## TG 62:5

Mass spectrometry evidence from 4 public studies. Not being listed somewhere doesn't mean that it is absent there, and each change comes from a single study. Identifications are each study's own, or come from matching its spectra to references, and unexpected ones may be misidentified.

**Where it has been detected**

  breast milk (Homo sapiens): 1 study
  esophageal squamous cell carcinoma cells (Homo sapiens): 1 study
  monocyte-derived macrophages (Homo sapiens with Mycobacterium tuberculosis): 1 study
  ovary (Mytilus edulis): 1 study
  testis (Mytilus edulis): 1 study